## Drought-induced changes in root metabolites of alfalfa (Medicago sativa) cultivar Ganon 3

Roots of the drought-sensitive alfalfa cultivar Ganon 3 were compared between well-watered seedlings and seedlings left unwatered for 7 days. The droughted soil was at 12-15% relative water content, against 70-80% for the controls. Metabolites were profiled by untargeted reverse-phase UPLC-QTOF mass spectrometry in positive ion mode.

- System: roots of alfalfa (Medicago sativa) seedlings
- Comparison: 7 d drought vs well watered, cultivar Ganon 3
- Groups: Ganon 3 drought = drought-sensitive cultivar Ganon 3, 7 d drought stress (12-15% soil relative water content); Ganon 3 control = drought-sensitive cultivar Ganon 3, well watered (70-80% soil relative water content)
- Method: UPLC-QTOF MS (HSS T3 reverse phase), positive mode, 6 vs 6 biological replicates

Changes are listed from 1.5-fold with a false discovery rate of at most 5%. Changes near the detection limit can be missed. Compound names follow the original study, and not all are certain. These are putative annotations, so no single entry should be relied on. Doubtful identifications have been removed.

Of 25 compounds tested, 7 were higher and 6 lower in “Ganon 3 drought” than in “Ganon 3 control”.

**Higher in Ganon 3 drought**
- Pipecolic acid: 17x, 6/6 agree
- Hypoxanthine: 4.9x, 6/6 agree
- LPC 18:1: 4.7x, 6/6 agree
- Pyroglutamic acid: 3.4x, 6/6 agree
- Guanine: 1.8x, 6/6 agree
- 9-OxoODE: 1.6x, 6/6 agree
- Dehydrosoyasaponin I: 1.5x, 6/6 agree

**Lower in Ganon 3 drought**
- Ononin: 5.5x, 6/6 agree
- Medicocarpin: 2.2x, 6/6 agree
- LPE 18:2: 1.9x, 6/6 agree
- Medicarpin: 1.8x, 6/6 agree
- Vanillic acid: 1.7x, 6/6 agree
- Liquiritigenin: 1.6x, 6/6 agree

Pipecolic acid, a product of lysine catabolism, shows by far the largest rise. The purines hypoxanthine and guanine and pyroglutamic acid also increase. Several isoflavonoids fall, including ononin, medicarpin and medicocarpin, as does the flavanone liquiritigenin.